Fission yeast cationic metabolites after 30 minutes of nitrogen starvation compared with unstarved cells

Wild-type Schizosaccharomyces pombe growing in EMM2 minimal medium was transferred to medium lacking ammonium chloride, its only nitrogen source. Cells taken 30 minutes later were compared with cells sampled before the transfer. Glutamine and glutamate are the main entry points of ammonium nitrogen into cellular metabolism.

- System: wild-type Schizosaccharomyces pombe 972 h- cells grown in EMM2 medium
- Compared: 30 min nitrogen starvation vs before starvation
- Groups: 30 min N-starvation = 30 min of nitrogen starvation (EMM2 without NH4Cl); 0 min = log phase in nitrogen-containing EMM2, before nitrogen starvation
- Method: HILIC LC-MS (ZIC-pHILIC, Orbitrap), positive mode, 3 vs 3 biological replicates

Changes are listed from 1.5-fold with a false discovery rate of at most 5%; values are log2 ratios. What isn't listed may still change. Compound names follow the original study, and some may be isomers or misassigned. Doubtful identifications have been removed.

Of 37 compounds compared, 14 were higher and 11 lower in “30 min N-starvation” than in “0 min”.

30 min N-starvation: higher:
- S-(Hercyn-2-yl)cysteine S-oxide | +3.0
- N-Acetylarginine | +2.2
- Succinylarginine | +2.1
- 4-Guanidinobutanoic acid | +2.1
- Ergothioneine | +2.0
- Adenine | +1.9
- Methionine | +1.9
- Saccharopine | +1.5
- Pantothenic acid | +1.1
- Biotin | +1.1
- Cytidine | +1.0
- Trimethyllysine | +0.8
- Dimethyllysine | +0.7
- 1-Methyladenosine | +0.7

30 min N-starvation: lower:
- Glutamine | -3.2
- Glycerophosphocholine | -2.4
- Acetyl-CoA | -1.9
- Citrulline | -1.8
- Aspartic acid | -1.7
- Histidine | -1.2
- Tryptophan | -1.2
- Adenosine | -1.0
- Ophthalmic acid | -0.9
- Glutamic acid | -0.8
- Tyrosine | -0.7

Glutamine falls about 9-fold, and aspartate, citrulline, histidine and glutamate also decline, consistent with free amino acid pools being drawn down once ammonium is gone. Among the increases, hercynylcysteine sulfoxide and ergothioneine, intermediate and product of the ergothioneine pathway, rise alongside several acetylated, succinylated or methylated amino acid derivatives.